== Gly-Trp ==

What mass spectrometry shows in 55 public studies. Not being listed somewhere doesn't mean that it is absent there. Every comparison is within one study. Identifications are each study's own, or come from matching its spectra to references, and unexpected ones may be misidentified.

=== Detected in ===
  feces (Mus musculus) — 10 studies
  feces (Homo sapiens) — 5 studies
  colon contents (Mus musculus) — 4 studies
  cecal contents (Mus musculus) — 2 studies
  liver (Mus musculus) — 2 studies
  cultured cells (Auxenochlorella pyrenoidosa) — 1 study
  cultured cells (Bacillus siamensis) — 1 study
  jejunum (Bos grunniens) — 1 study
  jejunum (Bos grunniens with Escherichia coli) — 1 study
  jejunum (Bos grunniens with Escherichia coli with Pediococcus pentosaceus) — 1 study
  feces (Bos taurus) — 1 study
  leaf (Camellia sinensis) — 1 study
  seed (Chenopodium album) — 1 study
  seed (Chenopodium formosanum) — 1 study
  seed (Chenopodium quinoa) — 1 study
  cultured cells (Chromochloris zofingiensis) — 1 study
  hindgut (Cyprinus carpio) — 1 study
  hindgut (Cyprinus carpio with Aeromonas hydrophila) — 1 study
  liver (Eleutheronema tetradactylum) — 1 study
  cecal contents (Gallus gallus) — 1 study
  cecum (Gallus gallus) — 1 study
  leaf (Glycine max) — 1 study
  root (Glycine max) — 1 study
  seed (Glycine max) — 1 study
  stem (Glycine max) — 1 study
  cultured cells (Hannaella zeae) — 1 study
  THLE-2 cells (Homo sapiens) — 1 study
  saliva (Homo sapiens) — 1 study
  intestinal contents (Micropterus salmoides) — 1 study
  feces (Mus musculus with Romboutsia ilealis) — 1 study
  colon (Mus musculus) — 1 study
  feces (Mus musculus with Saccharomyces boulardii) — 1 study
  colonic contents (Mus musculus) — 1 study
  gut contents (Mus musculus) — 1 study
  NIH-3T3 cells (Mus musculus) — 1 study
  rhizome (Paris fargesii) — 1 study
  rhizome (Paris forrestii) — 1 study
  rhizome (Paris polyphylla var. yunnanensis) — 1 study
  feces (Rattus norvegicus) — 1 study
  intestinal contents (Siniperca chuatsi) — 1 study
  cultured cells (Streptomyces virginiae) — 1 study
  mycelium (Verticillium dahliae) — 1 study

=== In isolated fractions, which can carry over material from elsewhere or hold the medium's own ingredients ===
  cultured cells, culture medium (Akkermansia muciniphila) — 1 study
  cell suspension culture, soluble fraction (Arabidopsis thaliana) — 1 study
  cultured cells, culture medium (Bacillus sp. HC-1) — 1 study
  cultured cells, culture medium (Enterococcus faecium) — 1 study
  cultured cells, culture medium (Leucobacter sp. HA-1 with Bacillus sp. HC-1) — 1 study
  cultured cells, culture medium (Myxococcus xanthus) — 1 study
  cultured cells, culture medium (microbial community) — 1 study

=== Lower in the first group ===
  Sphingomonas paucimobilis-conditioned vs uninoculated LB medium — LB broth culture supernatant for Sphingomonas paucimobilis — 3.5-fold (n=3)